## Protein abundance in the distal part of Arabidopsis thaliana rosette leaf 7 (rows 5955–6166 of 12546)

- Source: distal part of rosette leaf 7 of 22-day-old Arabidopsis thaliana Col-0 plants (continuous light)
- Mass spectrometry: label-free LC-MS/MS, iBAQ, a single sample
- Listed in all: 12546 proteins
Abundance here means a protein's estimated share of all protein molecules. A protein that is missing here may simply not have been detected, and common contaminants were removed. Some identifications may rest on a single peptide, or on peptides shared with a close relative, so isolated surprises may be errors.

TTM1 (Inorganic pyrophosphatase TTM1): 5.6 ppm; PIR (Protein PIR): 5.6 ppm; At5g09890 (non-specific serine/threonine protein kinase): 5.6 ppm; At5g24060 (Pentatricopeptide repeat (PPR) superfamily protein): 5.6 ppm; ELP1 (Elongator complex protein 1): 5.6 ppm; At1g73620 (Pathogenesis-related thaumatin superfamily protein): 5.6 ppm; MORC1 (Protein MICRORCHIDIA 1): 5.6 ppm; ChlADR2 (NADPH-dependent aldehyde reductase 2, chloroplastic): 5.6 ppm; At3g16200 (DNA-directed RNA polymerase subunit beta): 5.6 ppm; At4g25660 (At4g25660): 5.6 ppm; PFD3 (Prefoldin subunit 3): 5.6 ppm; At4g16710 ((thale cress) hypothetical protein): 5.6 ppm; UMK2 (Probable UMP-CMP kinase 2): 5.6 ppm; At3g47630 (Phosphatidate cytidylyltransferase, mitochondrial): 5.6 ppm; At1g16960 (DC-UbP/UBTD2 N-terminal domain-containing protein): 5.6 ppm.
DI19-1 (Protein DEHYDRATION-INDUCED 19): 5.6 ppm; SCO2 (Protein disulfide-isomerase SCO2): 5.6 ppm; RBL4 (RHOMBOID-like protein 4): 5.6 ppm; CP2 (2-oxoglutarate and iron-dependent oxygenase domain-containing protein CP2): 5.6 ppm; TAT3 (Probable aminotransferase TAT3): 5.6 ppm; At1g34750 (Probable protein phosphatase 2C 10): 5.6 ppm; OTU3 (OVARIAN TUMOR DOMAIN-containing deubiquitinating enzyme 3): 5.6 ppm; LOG2 (Probable E3 ubiquitin-protein ligase LOG2): 5.6 ppm; FHA2 (FHA domain-containing protein FHA2): 5.6 ppm; At3g25700 (Eukaryotic aspartyl protease family protein): 5.6 ppm; At2g18400 (Putative ribosomal protein L6): 5.6 ppm; MLO1 (MLO-like protein 1): 5.6 ppm; ITPK4 (Inositol 1,3,4-trisphosphate 5/6-kinase 4): 5.5 ppm; At1g52540 (non-specific serine/threonine protein kinase): 5.5 ppm; At1g53440 (Probable LRR receptor-like serine/threonine-protein kinase At1g53440): 5.5 ppm.
At4g24175 (Uncharacterized protein): 5.5 ppm; RRP44A (Exosome complex exonuclease RRP44 homolog A): 5.5 ppm; NUP1 (Nuclear pore complex protein NUP1): 5.5 ppm; At3g21290 ((thale cress) hypothetical protein): 5.5 ppm; PP2A3 (Serine/threonine-protein phosphatase PP2A-3 catalytic subunit): 5.5 ppm; RRP4 (Exosome complex component RRP4 homolog): 5.5 ppm; At1g75140 (Uncharacterized membrane protein At1g75140): 5.5 ppm; At4g01870 (TolB protein-like protein): 5.5 ppm; PME12 (Probable pectinesterase/pectinesterase inhibitor 12): 5.5 ppm; At2g01410 (NHL domain-containing protein): 5.5 ppm; PME41 (Probable pectinesterase/pectinesterase inhibitor 41): 5.5 ppm; PSI3 (Protein PSK SIMULATOR 3): 5.5 ppm; GK-2 (Guanylate kinase 2): 5.5 ppm; CKB1 (Casein kinase II subunit beta-1): 5.5 ppm; At3g50370 (Uncharacterized protein): 5.5 ppm.
STR18 (Thiosulfate sulfurtransferase 18): 5.5 ppm; At5g16210 (AT5g16210/T21H19_130): 5.5 ppm; At1g11090 ((thale cress) hypothetical protein): 5.5 ppm; BAG3 (BAG family molecular chaperone regulator 3): 5.5 ppm; At2g26920 ((thale cress) hypothetical protein): 5.5 ppm; SEC1A (Berberine bridge enzyme-like 1): 5.5 ppm; At1g45150 (Alpha-1,6-mannosyl-glycoprotein 2-beta-N-acetylglucosaminyltransferase): 5.5 ppm; At5g58950 (At5g58950): 5.5 ppm; SCE1 (SUMO-conjugating enzyme SCE1): 5.5 ppm; At2g18245 (Alpha/beta-Hydrolases superfamily protein): 5.5 ppm; PAP29 (Probable inactive purple acid phosphatase 29): 5.5 ppm; ndhL (NAD(P)H-quinone oxidoreductase subunit L, chloroplastic): 5.5 ppm; At1g10380 (non-specific serine/threonine protein kinase): 5.5 ppm; UGT72B3 (UDP-glycosyltransferase 72B3): 5.5 ppm; ALG9 (Alpha-1,2-mannosyltransferase ALG9): 5.5 ppm.
SRT2 (NAD-dependent protein deacylase SRT2): 5.5 ppm; HIPP25 (Heavy metal-associated isoprenylated plant protein 25): 5.5 ppm; At2g21190 (ER lumen protein retaining receptor family protein): 5.5 ppm; At2g18100 (Transmembrane/coiled-coil protein (DUF726)): 5.5 ppm; At1g11480 (Eukaryotic translation initiation factor-like protein): 5.5 ppm; AUG4 (AUGMIN subunit 4): 5.5 ppm; FTA (Protein farnesyltransferase/geranylgeranyltransferase type-1 subunit alpha): 5.5 ppm; LUP1 (Lupeol synthase 1): 5.5 ppm; At3g18270 (Dipeptide epimerase): 5.4 ppm; At3g04710 ((thale cress) hypothetical protein): 5.4 ppm; At5g24810 (ABC1 family protein): 5.4 ppm; NSL1 (MACPF domain-containing protein NSL1): 5.4 ppm; At4g15790 (Uncharacterized protein): 5.4 ppm; At2g42230 (TBCC domain-containing protein 1): 5.4 ppm; NAR1 (Protein NAR1): 5.4 ppm.
At3g29075 (Glycine-rich protein): 5.4 ppm; ACL5 (Thermospermine synthase ACAULIS5): 5.4 ppm; AXY4L (xyloglucan O-acetyltransferase 2): 5.4 ppm; TOP1A (DNA topoisomerase 1 alpha): 5.4 ppm; CWINV3 (Beta-fructofuranosidase, insoluble isoenzyme CWINV3): 5.4 ppm; AT5G37420: 5.4 ppm; At4g22485 (Bifunctional inhibitor/lipid-transfer protein/seed storage 2S albumin superfamily protein): 5.4 ppm; IPS2 (Inositol-3-phosphate synthase isozyme 2): 5.4 ppm; At4g38150 (Pentatricopeptide repeat-containing protein At4g38150): 5.4 ppm; At2g19340 (Uncharacterized protein At2g19340): 5.4 ppm; ASK18 (SKP1-like protein 18): 5.4 ppm; At3g28670 (At3g28670): 5.4 ppm; At5g46850 (Phosphatidylinositol-glycan biosynthesis class X-like protein): 5.4 ppm; ZW10 (Centromere/kinetochore protein zw10 homolog): 5.4 ppm; MTN2 (5'-methylthioadenosine/S-adenosylhomocysteine nucleosidase): 5.4 ppm.
CAT8 (Cationic amino acid transporter 8, vacuolar): 5.4 ppm; RFC3 (Replication factor C subunit 3): 5.4 ppm; BSH (Chromatin structure-remodeling complex protein BSH): 5.4 ppm; At1g24350 (AT1G24350 protein): 5.4 ppm; ASIL1 (Trihelix transcription factor ASIL1): 5.4 ppm; At5g19950 (Tudor domain protein (DUF1767)): 5.4 ppm; THA8 (Protein THYLAKOID ASSEMBLY 8, chloroplastic): 5.4 ppm; NPSN12 (Novel plant SNARE 12): 5.4 ppm; CALS12 (Callose synthase 12): 5.4 ppm; At3g08680 (Probable inactive receptor kinase At3g08680): 5.4 ppm; SNL2 (Paired amphipathic helix protein Sin3-like 2): 5.4 ppm; HVA22A (HVA22-like protein a): 5.4 ppm; At1g59520 ((thale cress) hypothetical protein): 5.4 ppm; At1g49140 (NADH dehydrogenase [ubiquinone] 1 beta subcomplex subunit 10-A): 5.4 ppm; VQ22 (VQ motif-containing protein 22): 5.4 ppm.
AN (C-terminal binding protein AN): 5.4 ppm; At2g46420 (At2g46420/F11C10.11): 5.4 ppm; AT1G79070: 5.4 ppm; At4g24880 (Snurportin-1): 5.4 ppm; MES7 (Methylesterase 7): 5.4 ppm; At4g31170 (non-specific serine/threonine protein kinase): 5.4 ppm; At2g06010 (AT2G06010 protein): 5.3 ppm; AT3G13740: 5.3 ppm; PAE6 (Pectin acetylesterase 6): 5.3 ppm; SAC6 (Phosphoinositide phosphatase SAC6): 5.3 ppm; At2g24690 (B3 domain-containing protein REM-like 1): 5.3 ppm; HPTG1 (Hydroxyproline O-galactosyltransferase HPGT1): 5.3 ppm; At5g37400 (Uncharacterized protein At5g37400): 5.3 ppm; At1g53710 (Calcineurin-like metallo-phosphoesterase superfamily protein): 5.3 ppm; PPD7 (PsbP domain-containing protein 7, chloroplastic): 5.3 ppm.
AGD3 (ADP-ribosylation factor GTPase-activating protein AGD3): 5.3 ppm; THE1 (Receptor-like protein kinase THESEUS 1): 5.3 ppm; HAB2 (Protein phosphatase 2C 7): 5.3 ppm; THO5B (THO complex subunit 5B): 5.3 ppm; UGE3 (Bifunctional UDP-glucose 4-epimerase and UDP-xylose 4-epimerase 3): 5.3 ppm; AK3 (Aspartokinase 3, chloroplastic): 5.3 ppm; P4H3 (Probable prolyl 4-hydroxylase 3): 5.3 ppm; FUT12 (Putative fucosyltransferase-like protein): 5.3 ppm; PTI13 (PTI1-like tyrosine-protein kinase 3): 5.3 ppm; ABCD1 (ABC transporter D family member 1): 5.3 ppm; PUB44 (U-box domain-containing protein 44): 5.3 ppm; CSK (Chloroplast sensor kinase, chloroplastic): 5.3 ppm; PGPS1 (CDP-diacylglycerol--glycerol-3-phosphate 3-phosphatidyltransferase 1, chloroplastic/mitochondrial): 5.3 ppm; At2g35736 (Uncharacterized protein): 5.3 ppm; At4g10360 (AT4G10360 protein): 5.3 ppm.
At2g12550 (Uncharacterized protein At2g12550): 5.3 ppm; INVA (Alkaline/neutral invertase A, mitochondrial): 5.3 ppm; At1g03370 (C2 and GRAM domain-containing protein At1g03370): 5.3 ppm; EIF3B-2: 5.3 ppm; NFD5 (Small ribosomal subunit protein mS77 (rPPR2)): 5.3 ppm; HOS1 (E3 ubiquitin-protein ligase HOS1): 5.3 ppm; PEX6 (Peroxisomal ATPase PEX6): 5.3 ppm; At5g63410 (Protein kinase domain-containing protein): 5.3 ppm; At2g20060 (Large ribosomal subunit protein uL4m): 5.2 ppm; At4g31115 (DUF1997 family protein, putative (DUF1997)): 5.2 ppm; RGTB1 (Geranylgeranyl transferase type-2 subunit beta 1): 5.2 ppm; PRP40C (Pre-mRNA-processing protein 40C): 5.2 ppm; At1g24160 (Uncharacterized protein): 5.2 ppm; TAR2 (Tryptophan aminotransferase-related protein 2): 5.2 ppm; NTL9 (Protein NTM1-like 9): 5.2 ppm.
At1g62630 (Probable disease resistance protein At1g62630): 5.2 ppm; B'ETA (Serine/threonine protein phosphatase 2A 59 kDa regulatory subunit B' eta isoform): 5.2 ppm; OSB3 (Protein OSB3, chloroplastic/mitochondrial): 5.2 ppm; NPC3 (Non-specific phospholipase C3): 5.2 ppm; KLCR2 (Protein KINESIN LIGHT CHAIN-RELATED 2): 5.2 ppm; At1g06060 (LisH and RanBPM domains containing protein): 5.2 ppm; At2g46080 ((thale cress) hypothetical protein): 5.2 ppm; STR7 (Rhodanese-like domain-containing protein 7): 5.2 ppm; RPS16B (Small ribosomal subunit protein uS9y): 5.2 ppm; At4g22490 (RCc3-like protein): 5.2 ppm; PEX1 (Peroxisomal ATPase PEX1): 5.2 ppm; At1g08220 (AT1G08220-like protein): 5.2 ppm; PHB4 (Prohibitin-4, mitochondrial): 5.2 ppm; At2g37435 (Cystatin/monellin superfamily protein): 5.2 ppm; At3g11320 (Probable sugar phosphate/phosphate translocator At3g11320): 5.2 ppm.
At5g06120 (ARM repeat superfamily protein): 5.2 ppm; NOP2C (rRNA (cytosine-C(5))-methyltransferase NOP2C): 5.2 ppm; SWAP1 (SUPPRESSOR-OF-WHITE-APRICOT/SURP RNA-binding domain containing protein 1): 5.2 ppm; At5g44600 (S-adenosyl-L-methionine-dependent methyltransferases superfamily protein): 5.2 ppm; PHF1 (SEC12-like protein 1): 5.2 ppm; At5g20190 (Tetratricopeptide repeat (TPR)-like superfamily protein): 5.2 ppm; At3g47610 ((thale cress) hypothetical protein): 5.2 ppm; ANTR4 (Probable anion transporter 4, chloroplastic): 5.2 ppm; TON1B (Protein TONNEAU 1b): 5.2 ppm; FPP6 (Filament-like plant protein 6): 5.2 ppm; At1g60770 (Large ribosomal subunit protein mL101 (rPPR4)): 5.2 ppm; VHA-B3 (V-type proton ATPase subunit B3): 5.2 ppm; RIBF2 (FAD synthetase 2, chloroplastic): 5.2 ppm; DEK1 (DEK domain-containing chromatin-associated protein 1): 5.2 ppm; S40-1 (Protein S40-1): 5.2 ppm.
GHR1 (LRR receptor-like serine/threonine-protein kinase GHR1): 5.2 ppm; XI-E (Myosin-11): 5.2 ppm; MSI5 (WD-40 repeat-containing protein MSI5): 5.2 ppm; At5g26110 (non-specific serine/threonine protein kinase): 5.1 ppm; At4g25730 (Putative rRNA methyltransferase): 5.1 ppm; At4g37660 (AT4g37660/F19F18_150): 5.1 ppm; At1g22060 (Sporulation-specific protein): 5.1 ppm; XYLT (Beta-1,2-xylosyltransferase): 5.1 ppm; DXO1 (NAD-capped RNA hydrolase DXO1): 5.1 ppm; DYW10 (Pentatricopeptide repeat-containing protein At4g16835, mitochondrial): 5.1 ppm; PDIL1-5 (Protein disulfide isomerase-like 1-5): 5.1 ppm; PRA1F3 (PRA1 family protein F3): 5.1 ppm; At4g26160 (Thioredoxin-like 2-1, chloroplastic): 5.1 ppm; PDAT2 (Putative phospholipid:diacylglycerol acyltransferase 2): 5.1 ppm; PUX11 (Plant UBX domain-containing protein 11): 5.1 ppm.
ATG16 (Autophagy-related protein 16): 5.1 ppm; ABCI11 (ABC transporter I family member 11, chloroplastic): 5.1 ppm; At3g47010 (Glycosyl hydrolase family protein): 5.1 ppm; CSLA9 (Glucomannan 4-beta-mannosyltransferase 9): 5.1 ppm; PEX19-2 (Peroxisome biogenesis protein 19-2): 5.1 ppm; CAR11 (Protein C2-DOMAIN ABA-RELATED 11): 5.1 ppm; RUS6 (Protein root UVB sensitive 6): 5.1 ppm; FMOGS-OX2 (Flavin-containing monooxygenase FMO GS-OX2): 5.1 ppm; At4g39675 (Uncharacterized protein): 5.1 ppm; TGA6 (Transcription factor TGA6): 5.1 ppm; At2g39805 (Protein YIP): 5.1 ppm; At4g39900 (AT4g39900/T5J17_70): 5.1 ppm; At3g10970 (Haloacid dehalogenase-like hydrolase (HAD) superfamily protein): 5.1 ppm; SYN4 (Sister chromatid cohesion 1 protein 4): 5.1 ppm; PUX2 (Plant UBX domain-containing protein 2): 5.1 ppm.
SYTF: 5.1 ppm; At1g30680 (Twinkle homolog protein, chloroplastic/mitochondrial): 5.1 ppm.